TG 16:1_32:0

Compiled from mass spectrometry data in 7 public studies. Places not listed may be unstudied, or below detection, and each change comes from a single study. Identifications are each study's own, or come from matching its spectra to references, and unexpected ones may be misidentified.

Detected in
  N/TERT-1 cells (Homo sapiens) — 1 study
  786-O xenograft tumor (Homo sapiens with Mus musculus) — 1 study
  blood serum (Homo sapiens) — 1 study
  blood plasma (Homo sapiens) — 1 study
  breast cancer cell lines (Homo sapiens) — 1 study
  EO771 cells (Mus musculus) — 1 study
  blubber (Tursiops truncatus) — 1 study

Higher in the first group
  6 months after COVID-19 hospitalization vs healthy controls [EDTA blood plasma of adults]: 2.5× (n=28)